**Creatine supplementation and the metabolome of LPS-stimulated mouse bone marrow-derived dendritic cells**

Wild-type mouse bone marrow-derived dendritic cells were stimulated with LPS for a day in medium made with dialyzed serum, with or without added creatine. Cells import creatine through the transporter Slc6a8 and use creatine kinase to store energy as phosphocreatine, which buffers ATP levels. Dialyzed serum was used so that the control medium contains little creatine.

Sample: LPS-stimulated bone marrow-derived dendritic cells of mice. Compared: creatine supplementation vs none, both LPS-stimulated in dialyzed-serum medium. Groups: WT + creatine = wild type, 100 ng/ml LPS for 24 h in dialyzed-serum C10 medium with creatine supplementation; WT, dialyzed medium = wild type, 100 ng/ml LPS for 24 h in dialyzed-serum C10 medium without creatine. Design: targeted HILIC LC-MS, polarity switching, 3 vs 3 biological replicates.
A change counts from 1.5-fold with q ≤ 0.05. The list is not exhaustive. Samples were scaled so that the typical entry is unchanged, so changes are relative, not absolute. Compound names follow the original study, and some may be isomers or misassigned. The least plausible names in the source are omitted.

Of 137 compounds tested, 4 were higher and 20 lower in “WT + creatine” than in “WT, dialyzed medium”.

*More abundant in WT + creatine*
* Creatinine  61-fold, 3/3 agree, q=1e-08
* Phosphocreatine  51-fold, 3/3 agree, q=9e-10
* Creatine  11-fold, 3/3 agree, q=1e-07
* Arginine  1.7-fold, 3/3 agree, q=5e-07

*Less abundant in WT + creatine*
* Carbamoylaspartic acid  28-fold, 3/3 agree, q=4e-05
* Uracil  3.2-fold, 3/3 agree, q=4e-06
* PRPP  3.2-fold, 3/3 agree, q=0.0002
* Carnitine  2.7-fold, 3/3 agree, q=6e-07
* Isobutyryl-CoA  2.6-fold, 3/3 agree, q=0.01
* UDP  2.6-fold, 3/3 agree, q=6e-07
* Orotidine  2.4-fold, 3/3 agree, q=7e-07
* Orotic acid  2.4-fold, 3/3 agree, q=2e-06
* UMP  2.2-fold, 3/3 agree, q=1e-06
* Malonyl-CoA  2.2-fold, 3/3 agree, q=0.002
* Cysteine  2-fold, 3/3 agree, q=0.001
* dCDP  1.9-fold, 3/3 agree, q=0.0001
* Cytidine  1.8-fold, 3/3 agree, q=1e-05
* UTP  1.8-fold, 3/3 agree, q=4e-05
* AMP  1.8-fold, 3/3 agree, q=0.0005
* ADP  1.7-fold, 3/3 agree, q=1e-05
* NADH  1.6-fold, 3/3 agree, q=0.001
* Acetyl-CoA  1.6-fold, 3/3 agree, q=0.0002
* dGDP  1.6-fold, 3/3 agree, q=0.01
* Acetylcholine  1.5-fold, 3/3 agree, q=3e-05

Creatine, phosphocreatine and creatinine rise sharply with supplementation; creatinine forms spontaneously from creatine, so part of its rise may come from the supplement itself. Several intermediates and products of de novo pyrimidine synthesis are lower, including carbamoylaspartic acid, orotic acid, orotidine, UMP, UDP and UTP, along with PRPP. AMP and ADP are also modestly lower.